## TG 18:1_18:1_20:0

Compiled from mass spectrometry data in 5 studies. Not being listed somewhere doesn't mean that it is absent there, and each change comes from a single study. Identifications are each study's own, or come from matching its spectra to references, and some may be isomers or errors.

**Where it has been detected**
- milk (Mus musculus): 1 study
- heart (Mus musculus): 1 study
- liver (Mus musculus): 1 study
- colon contents (Mus musculus): 1 study
- colon contents (Mus musculus with Trichinella spiralis): 1 study
- berry (Vitis vinifera): 1 study